Metabolite levels in Peyer's patch mucus along the Bactrian camel small intestine (HILIC negative mode)

Mucus was swabbed from Peyer's patches in the duodenum, jejunum and ileum of healthy Bactrian camels. The three segments differ in what reaches them, including partly digested food, bile and a changing microbial population. The aim was to relate these regional differences to local mucosal immunity. Extracts were profiled by untargeted HILIC LC-MS/MS in negative ion mode.

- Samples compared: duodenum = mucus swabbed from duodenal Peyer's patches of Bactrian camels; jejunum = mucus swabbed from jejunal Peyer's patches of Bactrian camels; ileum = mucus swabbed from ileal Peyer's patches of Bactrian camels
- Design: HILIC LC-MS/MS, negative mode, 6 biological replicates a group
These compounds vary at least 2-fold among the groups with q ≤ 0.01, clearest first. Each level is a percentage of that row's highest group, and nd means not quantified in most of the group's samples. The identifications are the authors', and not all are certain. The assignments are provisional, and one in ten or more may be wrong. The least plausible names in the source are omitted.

Ala-Ala: duodenum = 100, jejunum = <1, ileum = 1; Ala-Val: duodenum = 100, jejunum = 2, ileum = 3; Asp-Glu: duodenum = 100, jejunum = 2, ileum = 3; Leu-Val: duodenum = 100, jejunum = 2, ileum = 2; N-Acetylalanine: duodenum = 10, jejunum = 89, ileum = 100; Gly-Leu: duodenum = 100, jejunum = 5, ileum = 7; Sebacic acid: duodenum = 100, jejunum = 8, ileum = 10; UMP: duodenum = 100, jejunum = 7, ileum = 10; Adenine: duodenum = 100, jejunum = 12, ileum = 10; Glutamic acid: duodenum = 17, jejunum = 100, ileum = 92; Xanthosine: duodenum = 8, jejunum = 77, ileum = 100; Ribulose 5-phosphate: duodenum = 100, jejunum = 11, ileum = 10; Pantothenic acid: duodenum = 20, jejunum = 84, ileum = 100; CMP: duodenum = 100, jejunum = 11, ileum = 31; 2-Oxoglutaric acid: duodenum = 22, jejunum = 91, ileum = 100; Tyrosine: duodenum = 19, jejunum = 89, ileum = 100; 5-Methyluridine: duodenum = 19, jejunum = 80, ileum = 100; alpha-Linolenic acid: duodenum = 17, jejunum = 71, ileum = 100; Methionine: duodenum = 24, jejunum = 100, ileum = 82; 2-Methylcitric acid: duodenum = 100, jejunum = 26, ileum = 26; Uracil: duodenum = 38, jejunum = 92, ileum = 100; Isoleucine: duodenum = 30, jejunum = 100, ileum = 82; myo-Inositol: duodenum = 30, jejunum = 72, ileum = 100; Isethionic acid: duodenum = 35, jejunum = 100, ileum = 84; Succinic acid: duodenum = 100, jejunum = 48, ileum = 40; Azelaic acid: duodenum = 100, jejunum = 44, ileum = 43.

The short dipeptides Ala-Ala, Ala-Val, Asp-Glu, Leu-Val and Gly-Leu peak sharply in duodenal mucus, where protein digestion products arrive first. Free amino acids such as glutamate, tyrosine, methionine and isoleucine, together with N-acetylalanine, are higher in the jejunum and ileum. The jejunal and ileal profiles closely resemble each other.